Intracellular metabolites of Prochlorococcus strains MIT9313 (LLIV) versus MIT9301 (HLII) at 10 µmol photons/m²/s

This comparison sets two genetically divergent Prochlorococcus strains against each other under the same low light and nutrient-replete conditions. MIT9313 is a low-light-adapted LLIV strain, and MIT9301 is a high-light-adapted HLII strain. Cells were filtered in exponential growth and extracted with cold solvent. Targeted metabolites were measured by triple quadrupole LC-MS in positive mode.

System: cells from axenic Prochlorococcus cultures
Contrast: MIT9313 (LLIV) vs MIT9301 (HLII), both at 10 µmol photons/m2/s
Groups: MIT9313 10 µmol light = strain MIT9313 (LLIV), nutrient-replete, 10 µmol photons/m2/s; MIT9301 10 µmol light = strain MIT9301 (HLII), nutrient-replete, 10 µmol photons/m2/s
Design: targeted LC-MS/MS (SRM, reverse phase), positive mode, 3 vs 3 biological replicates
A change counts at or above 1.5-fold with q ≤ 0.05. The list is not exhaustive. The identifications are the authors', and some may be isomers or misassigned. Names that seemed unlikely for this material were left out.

Of 10 compounds compared, 3 were higher and none lower in “MIT9313 10 µmol light” than in “MIT9301 10 µmol light”.

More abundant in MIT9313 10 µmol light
Hemin — 5.4x, 3/3 agree
S-Adenosylhomocysteine — 4.1x, 3/3 agree
Tryptophan — 3.8x, 3/3 agree

S-Adenosylhomocysteine is higher in MIT9313. It is the by-product left when S-adenosylmethionine donates a methyl group, so it bears on methylation capacity. Hemin and tryptophan are also higher in MIT9313.